Metabolites annotated in rat serum by positive-mode untargeted LC-MS in a Helicobacter pylori gastritis study

Rats were infected with Helicobacter pylori, the stomach bacterium that causes gastritis and ulcers. Some infected rats were then treated with essential oil from Alpinia officinarum, a ginger-family plant used in traditional medicine for stomach complaints. Serum from control, infected and oil-treated infected male Sprague-Dawley rats was analysed by reverse-phase UHPLC-MS/MS in positive ionization mode. The names listed here were annotated across all groups together by database matching.

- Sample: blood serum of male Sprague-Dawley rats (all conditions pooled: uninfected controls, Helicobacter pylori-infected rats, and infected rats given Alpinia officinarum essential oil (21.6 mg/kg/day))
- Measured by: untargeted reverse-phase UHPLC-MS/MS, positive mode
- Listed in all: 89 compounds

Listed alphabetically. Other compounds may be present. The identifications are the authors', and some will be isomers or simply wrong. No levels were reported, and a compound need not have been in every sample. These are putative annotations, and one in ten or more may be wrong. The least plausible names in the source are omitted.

- 2-Methylbutyrylcarnitine
- 3-Hydroxyanthranilic acid
- 5'-Methylthioadenosine
- 5-Aminovaleric acid betaine
- 5-Hydroxyindoleacetic acid
- 7-Ketodeoxycholic acid
- Arginine
- Biliverdin
- CAR 10:0
- CAR 12:0
- CAR 14:0
- CAR 16:0
- CAR 16:1
- CAR 18:1
- CAR 18:2
- CAR 2:0
- CAR 3:0
- CAR 4:0
- CAR 6:0
- CAR 8:0
- Carnitine
- Choline
- Corticosterone
- Creatine
- Creatinine
- Equol
- gamma-Glu-Ile
- gamma-Glu-Phe
- gamma-Glu-Tyr
- Glu-Ile
- Glutamine
- Glycerophosphocholine
- Glycocholic acid
- Glycodeoxycholic acid
- Histidine
- Ile-Asp
- Indole-3-acetic acid
- Indole-3-propionic acid
- Isoleucine
- Isovalerylglycine
- Kynurenine
- LPC 14:0
- LPC 15:0
- LPC 16:0
- LPC 16:1
- LPC 17:0
- LPC 18:1
- LPC 18:2
- LPC 20:1
- LPC 20:2
- LPC 20:4
- LPC 22:4
- LPC 22:6
- LPC P-18:1
- LPE 16:0
- LPE 18:0
- LPE 18:2
- LPE 20:4
- LPE 20:5
- LPE P-16:0
- LPE P-18:0
- Lysine
- Methionine
- Methionine sulfoxide
- MG 16:0
- N1-Methyl-4-pyridone-3-carboxamide
- Nicotinamide
- Ornithine
- PC 18:0_20:4
- PC 18:2_18:2
- PC 34:2
- Phosphate
- Proline
- Pyroglutamic acid
- Retinol
- S1P
- Serine
- Serotonin
- SPB 18:0;O2
- Spermidine
- Sphinganine 1-phosphate
- Sphingosine
- Stachydrine
- Thymine
- Trimethylamine N-oxide
- Tryptophan
- Tyrosine
- Uracil
- Xanthine

A series of acylcarnitines, from acetylcarnitine through long-chain species such as CAR 16:0 and CAR 18:2, is prominent in the list, along with many lysophosphatidylcholines and sphingoid bases such as sphingosine and sphingosine-1-phosphate. Tryptophan metabolism is represented by kynurenine, serotonin, 5-hydroxyindoleacetic acid and 3-hydroxyanthranilic acid, and gut-microbial products such as indole-3-propionic acid, trimethylamine N-oxide and equol also appear. Stachydrine most likely comes from the plant-based chow, and equol is made by gut bacteria from soy isoflavones in it.